# TG 53:0

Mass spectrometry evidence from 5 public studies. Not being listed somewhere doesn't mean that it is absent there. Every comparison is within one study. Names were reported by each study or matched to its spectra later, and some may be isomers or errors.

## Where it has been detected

whole body (Anopheles coluzzii with Plasmodium falciparum) | 1 study
heart left ventricle (Homo sapiens) | 1 study
breast milk (Homo sapiens) | 1 study
esophageal squamous cell carcinoma cells (Homo sapiens) | 1 study
monocyte-derived macrophages (Homo sapiens with Mycobacterium tuberculosis) | 1 study